Glu-Lys

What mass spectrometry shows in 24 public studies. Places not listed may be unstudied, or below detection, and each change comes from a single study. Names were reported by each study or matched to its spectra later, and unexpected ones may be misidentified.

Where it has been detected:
- feces (Homo sapiens) | 3 studies
- colon contents (Mus musculus) | 3 studies
- feces (Mus musculus) | 3 studies
- whole larva (Bombyx mori) | 1 study
- jejunal contents (Bos taurus) | 1 study
- intestinal contents (Cyprinus carpio) | 1 study
- larva (Danio rerio) | 1 study
- jejunal contents (Gallus gallus) | 1 study
- myometrium (Homo sapiens) | 1 study
- left atrial appendage (Homo sapiens) | 1 study
- intestinal contents (Micropterus salmoides) | 1 study
- cecal contents (Mus musculus) | 1 study
- liver (Mus musculus) | 1 study
- intestinal contents (Mus musculus) | 1 study
- intestinal contents (Mus musculus with Escherichia coli) | 1 study
- stomach (Mus musculus) | 1 study
- NIH-3T3 cells (Mus musculus) | 1 study
- cultured cells (Saccharomyces cerevisiae) | 1 study
- intestinal contents (Siniperca chuatsi) | 1 study

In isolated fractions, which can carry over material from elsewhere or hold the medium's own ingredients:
- synthetic bacterial community culture, culture medium (microbial community) | 1 study

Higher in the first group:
- cerulein-induced acute pancreatitis vs untreated, intestinal Muc2 knockout [cecal contents of mice]: 3.8-fold (n=6)
- high-fat diet vs control diet [intestinal contents of largemouth bass (Micropterus salmoides)]: 1.9-fold (n=6)

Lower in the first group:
- dietary Cetobacterium somerae LY-01 vs none, both on a high-fat diet [intestinal contents of largemouth bass (Micropterus salmoides)]: 2.5-fold (n=6)